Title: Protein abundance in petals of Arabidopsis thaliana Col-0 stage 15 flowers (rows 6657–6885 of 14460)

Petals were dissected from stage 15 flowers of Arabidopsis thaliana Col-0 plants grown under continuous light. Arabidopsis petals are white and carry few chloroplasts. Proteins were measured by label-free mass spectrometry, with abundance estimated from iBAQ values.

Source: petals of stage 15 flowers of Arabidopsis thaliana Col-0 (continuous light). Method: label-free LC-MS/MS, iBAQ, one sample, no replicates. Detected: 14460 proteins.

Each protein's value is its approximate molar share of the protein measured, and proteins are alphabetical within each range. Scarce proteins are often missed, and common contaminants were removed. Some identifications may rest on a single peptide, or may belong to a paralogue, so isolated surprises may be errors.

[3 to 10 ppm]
AP-1 complex subunit sigma-2 (AAP19-2)
ABC transporter B family member 6 (ABCB6)
Calcium-transporting ATPase 1 (ACA1)
ADP-ribosylation factor GTPase-activating protein AGD3 (AGD3)
ADP-ribosylation factor GTPase-activating protein AGD4 (AGD4)
ATPase 4, plasma membrane-type (AHA4)
AT-hook motif nuclear-localized protein 5 (AHL5)
Probable phospholipid-transporting ATPase 7 (ALA7)
ALA-interacting subunit 1 (ALIS1)
Aluminum-activated malate transporter 6 (ALMT6)
Ammonium transporter 2 (AMT2)
anac074
ARO1
Actin-related protein 6 (ARP6)
Pentatricopeptide repeat-containing protein At1g02370, mitochondrial (At1g02370)
Cytochrome B561, amino-terminal protein (At1g07970)
Cytochrome C oxidase assembly factor (At1g10865)
F13K23.8 protein (At1g12830)
AT1G14130
Uncharacterized protein At1g15740 (At1g15740)
Galactose oxidase/kelch repeat superfamily protein (At1g18610)
T29M8.11 (At1g19240)
Zinc finger CCCH domain-containing protein 6 (At1g19860)
(thale cress) hypothetical protein (At1g21500)
ARM repeat superfamily protein (At1g23180)
endo-polygalacturonase (At1g23460)
Transcriptional regulator family protein (At1g29220)
N-acetyl-D-glucosamine kinase (At1g30540)
Proteasome assembly chaperone (At1g48170)
PHD-type domain-containing protein (At1g50620)
DHHA1 domain protein (At1g53345)
Pentatricopeptide repeat-containing protein At1g55630 (At1g55630)
Basic-leucine zipper (BZIP) transcription factor family protein (At1g58110)
Uncharacterized protein (At1g67050)
Probable magnesium transporter NIPA4 (At1g71900)
Ribulose bisphosphate carboxylase/oxygenase activase, chloroplastic (At1g73110)
Single hybrid motif superfamily protein (At1g75980)
At1g77122 (At1g77122)
Probable protein phosphatase 2C 18 (At1g79630)
Transmembrane protein (At2g05310)
Haloacid dehalogenase-like hydrolase (HAD) superfamily protein (At2g14110)
Alpha/beta-Hydrolases superfamily protein (At2g18245)
GDSL esterase/lipase At2g19010 (At2g19010)
Cytochrome oxidase complex assembly protein (At2g20390)
DNAJ heat shock N-terminal domain-containing protein (At2g21510)
At2g27090 (At2g27090)
Glucan endo-1,3-beta-glucosidase 14 (At2g27500)
AT2G27900 protein (At2g27900)
Protein LURP-one-related 7 (At2g30270)
S-adenosyl-L-methionine-dependent methyltransferases superfamily protein (At2g31740)
CASP-like protein 4B1 (At2g38480)
FAM136A-like protein (DUF842) (At2g43720)
At2g44230/F4I1.4 (At2g44230)
Cell number regulator 6 (At2g45010)
ECA1-like gametogenesis related family protein (At3g01323)
At1g01640 (At3g01790)
Uncharacterized protein At3g01860 (At3g01860)
ASCH domain-containing protein (At3g03320)
Exportin-4 (At3g04490)
Histone H2B.5 (At3g09480)
(thale cress) hypothetical protein (At3g09890)
AP-5 complex subunit beta-like protein (At3g19870)
BPL/LPL catalytic domain-containing protein (At3g29010)
SEC14 cytosolic factor family protein / phosphoglyceride transfer family protein (At3g46450)
(thale cress) hypothetical protein (At3g51010)
At3g54290 (At3g54290)
AT3G60310
RING-type E3 ubiquitin transferase (At3g61180)
Uncharacterized protein AT4g10730 (At4g10730)
Transmembrane protein (At4g16695)
BLOC-1-related complex subunit 6 C-terminal helix domain-containing protein (At4g23330)
At4g25660 (At4g25660)
HnRNP-like protein (At4g26650)
AFG1-like ATPase family protein (At4g30490)
Copper ion binding protein (At4g32610)
At4g32870 (At4g32870)
non-specific serine/threonine protein kinase (At4g35500)
Uncharacterized protein (At4g37020)
Uncharacterized protein At4g37440 (At4g37440)
Putative GEM-like protein 3 (At4g40100)
(thale cress) hypothetical protein (At5g04440)
V-SNARE coiled-coil homology domain-containing protein (At5g05570)
AT5G06440 protein (At5g06440)
Uncharacterized protein At5g18230 (At5g18230)
(thale cress) hypothetical protein (At5g19590)
(thale cress) hypothetical protein (At5g23590)
ER membrane protein complex subunit 2 (At5g28220)
Uncharacterized protein At5g46230 (At5g46230)
Endoplasmic reticulum transmembrane protein (At5g48660)
Fanconi anemia group I-like protein (At5g49110)
Similarity to unknown protein (At5g49390)
SIN-like family protein (At5g49530)
AT5G50310
AT5G50340
AT5G54100
Cytochrome b561, DM13 and DOMON domain-containing protein At5g54830 (At5g54830)
Putative F-box protein At5g66830 (At5g66830)
Autophagy-related protein 18h (ATG18H)
Autophagy-related protein 8d (ATG8D)
ATG8-interacting protein 1 (ATI1)
Defensin-like protein 195 (ATTI1)
AUGMIN subunit 4 (AUG4)
AUGMIN subunit 5 (AUG5)
Amino acid transporter AVT1C (AVT1C)
Transcription factor bHLH121 (BHLH121)
Serine/threonine-protein kinase BSK6 (BSK6)
bZIP transcription factor 68 (BZIP68)
Probable CCR4-associated factor 1 homolog 10 (CAF1-10)
CBS domain-containing protein CBSCBSPB1 (CBSCBSPB1)
Carbon catabolite repressor protein 4 homolog 6 (CCR4-6)
Endoglucanase 1 (CEL2)
Chloroplast protein FOR GROWTH AND FERTILITY 1 (CGF1)
Choline transporter protein 1 (CHER1)
Chorismate mutase 2 (CM2)
Zinc finger protein CONSTANS-LIKE 10 (COL10)
RNA polymerase II C-terminal domain phosphatase-like 4 (CPL4)
30-kDa cleavage and polyadenylation specificity factor 30 (CPSF30)
Cellulose synthase-like protein E1 (CSLE1)
Cleavage stimulating factor 64 (CSTF64)
Probable carboxylesterase 9 (CXE9)
Cytochrome P450 705A5 (CYP705A5)
Cytochrome P450 71A24 (CYP71A24)
Cytochrome P450 72A11 (CYP72A11)
Dihydrofolate synthetase (DHFS)
Deoxyhypusine synthase (DHS)
Embryogenesis-like protein (EML)
Protein ENHANCED PSEUDOMONAS SUSCEPTIBILITY 1 (EPS1)
EMBRYO SURROUNDING FACTOR 1-like protein 6 (ESFL6)
Long-chain-alcohol oxidase FAO4A (FAO4A)
Flowering-promoting factor 1-like protein 1 (FLP1)
Flavin-containing monooxygenase FMO GS-OX2 (FMOGS-OX2)
Formamidopyrimidine-DNA glycosylase (FPG1)
Ferredoxin-thioredoxin reductase subunit A1, chloroplastic (FTRA1)
Galactoside 2-alpha-L-fucosyltransferase (FUT1)
UDP-glucuronate 4-epimerase 3 (GAE3)
UDP-glucuronate 4-epimerase 4 (GAE4)
Glutamyl-tRNA(Gln) amidotransferase subunit C, chloroplastic/mitochondrial (GATC)
mRNA export factor GLE1 (GLE1)
Glutamine synthetase cytosolic isozyme 1-4 (GLN1-4)
Glycine-rich domain-containing protein 1 (GRDP1)
Glutaredoxin-C14 (GRXC14)
Glutathione S-transferase F4 (GSTF4)
Glutathione S-transferase U3 (GSTU3)
Probable glutamyl-tRNA reductase 3, chloroplastic (HEMA3)
Beta-hexosaminidase 2 (HEXO2)
HIPL2 protein (HIPL2)
Homogentisate phytyltransferase 1, chloroplastic (HPT1)
ERAD-associated E3 ubiquitin-protein ligase HRD1A (HRD1A)
Heat stress transcription factor B-2b (HSFB2B)
Heat shock 70 kDa protein 8 (HSP70-8)
Protein HASTY 1 (HST1)
HVA22-like protein k (HVA22K)
2-oxoglutarate and iron-dependent oxygenase domain-containing protein ICU11 (ICU11)
Protein INVOLVED IN DE NOVO 2 (IDN2)
Inosine-5'-monophosphate dehydrogenase 1 (IMPDH)
Iron-sulfur protein required for NADH dehydrogenase, mitochondrial (INDH)
Protein JINGUBANG (JGB)
3-ketoacyl-CoA synthase 11 (KCS11)
Kinesin-like protein KIN-14J (KIN14J)
Kinesin-like protein KIN-5D (KIN5D)
Kinesin-like protein KIN-7A (KIN7A)
Kinesin-like protein KIN-7K, chloroplastic (KIN7K)
La-related protein 6C (LARP6C)
Cytokinin riboside 5'-monophosphate phosphoribohydrolase LOG8 (LOG8)
Lysophospholipid acyltransferase LPEAT2 (LPEAT2)
Lipid phosphate phosphatase epsilon 1, chloroplastic (LPPE1)
N6-mAMP deaminase (MAPDA)
Malate dehydrogenase 3, cytoplasmic (MDH3)
Mediator of RNA polymerase II transcription subunit 14 (MED14)
Mediator of RNA polymerase II transcription subunit 16 (MED16)
Mediator of RNA polymerase II transcription subunit 8 (MED8)
Metallothionein-like protein 3 (MT3)
N6-adenosine-methyltransferase non-catalytic subunit MTB (MTB)
Nucleobase-ascorbate transporter 5 (NAT5)
Sodium/hydrogen exchanger 1 (NHX1)
Protein NPG1 (NPG1)
Protein NPGR2 (NPGR2)
Nuclear pore complex protein NUP35 (NUP35)
O-fucosyltransferase 27 (OFUT27)
Protein PAT1 homolog 2 (PAT1H2)
Patellin-6 (PATL6)
Serine/threonine-protein kinase PBS1 (PBS1)
Peroxidase 63 (PER63)
ATP-dependent 6-phosphofructokinase 2 (PFK2)
Probable pectinesterase 8 (PME8)
DNA polymerase delta small subunit (POLD2)
Potassium transporter 11 (POT11)
PRA1 family protein A2 (PRA1A2)
Proteinaceous RNase P 3 (PRORP3)
Proline transporter 1 (PROT1)
Protein PLASTID TRANSCRIPTIONALLY ACTIVE 14 (PTAC14)
Plant UBX domain-containing protein 9 (PUX9)
Polygalacturonase QRT3 (QRT3)
Ras-related protein RABA1h (RABA1H)
Ras-related protein RABG3b (RABG3B)
Small ribosomal subunit protein uS9y (RPS16B)
SUMO-activating enzyme subunit 1A (SAE1A)
Berberine bridge enzyme-like 1 (SEC1A)
Protein SHOOT GRAVITROPISM 6 (SGR6)
Serine/threonine-protein kinase 1 (SIK1)
Delta(8)-fatty-acid desaturase 1 (SLD1)
Nonsense-mediated mRNA decay factor SMG7-like (SMG7L)
Paired amphipathic helix protein Sin3-like 3 (SNL3)
S-protein homolog 8 (SPH8)
Probable sucrose-phosphate synthase 3 (SPS3)
Probable UDP-N-acetylglucosamine--peptide N-acetylglucosaminyltransferase SPINDLY (SPY)
Pre-mRNA splicing factor SR-like 1 (SRL1)
Protein SWEETIE (SWEETIE)
Transcription initiation factor TFIID subunit 10 (TAF10)
Transcription initiation factor TFIID subunit 12b (TAF12B)
Transcription initiation factor TFIID subunit 15 (TAF15)
Transcription initiation factor TFIID subunit 6 (TAF6)
Tetraspanin-11 (TET11)
G patch domain-containing protein TGH (TGH)
Phosphomethylpyrimidine synthase, chloroplastic (THIC)
THO complex subunit 7B (THO7B)
Serine/threonine-protein phosphatase PP1 isozyme 4 (TOPP4)
Two-pore potassium channel 5 (TPK5)
Probable trehalose-phosphate phosphatase G (TPPG)
Protein TRANSPARENT TESTA 9 (TT9)
Triphosphate tunnel metalloenzyme 3 (TTM3)
Probable ubiquitin-conjugating enzyme E2 16 (UBC16)
UDP-glucose 4-epimerase 2 (UGE2)
Probable UMP-CMP kinase 1 (UMK1)
Vesicle-associated membrane protein 722 (VAMP722)
Xylulose 5-phosphate/phosphate translocator, chloroplastic (XPT)
Dual specificity protein kinase YAK1 homolog (YAK1)
Metal-nicotianamine transporter YSL1 (YSL1)
Zinc finger transcription factor YY1 (YY1)